# Polar metabolites and lipids in control mouse liver (HILIC negative-ion LC-MS)

Livers were taken from male C57BL/6J mice that had received saline by gavage for ten days and then an intraperitoneal injection of olive oil. They were the uninjured controls in a study of carbon tetrachloride liver injury. Metabolites were extracted with methanol and acetonitrile and profiled by hydrophilic-interaction chromatography with negative-mode electrospray mass spectrometry.

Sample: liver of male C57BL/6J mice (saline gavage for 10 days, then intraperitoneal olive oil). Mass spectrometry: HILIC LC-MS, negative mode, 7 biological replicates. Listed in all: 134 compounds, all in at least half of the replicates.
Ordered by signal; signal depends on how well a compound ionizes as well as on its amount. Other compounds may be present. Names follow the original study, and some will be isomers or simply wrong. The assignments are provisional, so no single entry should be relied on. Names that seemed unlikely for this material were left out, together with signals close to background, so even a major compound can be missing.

rank	metabolite
1	Taurine
2	Uridine
3	Docosahexaenoic acid
4	Oleic acid
5	Lactic acid
6	Uracil
7	Pantothenic acid
8	Malic acid
9	Linoleic acid
10	Xanthine
11	Palmitic acid
12	Isoleucine
13	Arachidonic acid
14	Citric acid
15	Cholesterol sulfate
16	Gluconic acid
17	Taurocholic acid
18	Pyroglutamic acid
19	N-Palmitoyltaurine
20	Glutamic acid
21	Ketoleucine
22	Allantoin
23	Stearic acid
24	PE 38:6
25	Taurochenodeoxycholic acid
26	Pyruvic acid
27	Phosphate
28	Xanthosine
29	LPI 18:0
30	Threonine
31	Inosine
32	PC 34:2
33	3-Methyl-2-oxobutanoic acid
34	2-Hydroxybutyric acid
35	Glycine
36	3-Hydroxybutyric acid
37	Aspartic acid
38	PI 38:4
39	Proline
40	Serine
41	Glucose
42	PC 38:6
43	LPE 18:2
44	Glucuronic acid
45	Glutamine
46	N-Glycolylneuraminic acid
47	PE 36:4
48	Cholic acid
49	N-Acetylglutamic acid
50	PE 38:4
51	PI 36:4
52	Indoxyl sulfate
53	PC 36:4
54	LPG 16:0
55	Myristic acid
56	Tryptophan
57	GABA
58	Fructose
59	PE 34:2
60	Cysteine-glutathione disulfide
61	Pseudouridine
62	PG 16:0_18:1
63	Malonic acid
64	PG 34:2
65	PC 40:6
66	2-Aminobutyric acid
67	Succinic acid
68	3-Hydroxy-3-methylglutaric acid
69	Ribose
70	LPG 18:1
71	Glyceric acid
72	LPS 20:4
73	Ala-Asp
74	2-Hydroxyglutaric acid
75	FA 22:4
76	Kynurenic acid
77	PC 36:2
78	PS 38:4
79	myo-Inositol
80	N-Acetylglucosamine
81	N-Acetylglucosamine 1-phosphate
82	12-HETE
83	Glycerophosphoethanolamine
84	Gly-Gly
85	Deoxyinosine
86	Lauric acid
87	FA 20:1
88	N-Acetylneuraminic acid
89	Glu-Ala
90	Heptadecanoic acid
91	3-Methyl-2-oxovaleric acid
92	Phosphoenolpyruvic acid
93	Glu-Asp
94	PS 38:6
95	Cer 34:1;O2
96	Pentadecanoic acid
97	Isovalerylglycine
98	Isobutyrylglycine
99	Glutathione
100	4-Hydroxyphenylpyruvic acid
101	12,13-DiHOME
102	PE P-16:0/22:6
103	2-Phosphoglyceric acid
104	Ophthalmic acid
105	Gly-Ser
106	Deoxycholic acid
107	PE P-16:0/20:4
108	Phenylacetylglycine
109	Hexanoylglycine
110	Phosphoethanolamine
111	Orotic acid
112	Hydroxyphenyllactic acid
113	SM 34:1;O2
114	Ribose 1-phosphate
115	Gly-Asp
116	Uric acid
117	CMP
118	N6-Acetyllysine
119	Ribose 5-phosphate
120	Riboflavin
121	LPS 18:1
122	Capric acid
123	PI 40:6
124	Pyridoxal
125	UMP
126	Gly-Phe
127	LPC O-16:0
128	GMP
129	Gln-Glu
130	PS 18:0_18:2
131	ADP
132	UDP-N-acetylglucosamine
133	PA 16:0_18:2
134	UDP-glucuronic acid

Taurine leads the list, followed by uridine and several free fatty acids (docosahexaenoic, oleic, linoleic, palmitic and arachidonic acid). The citric acid cycle intermediates malic and citric acid rank high. The taurine-conjugated bile acids taurocholic and taurochenodeoxycholic acid are prominent, as expected for liver.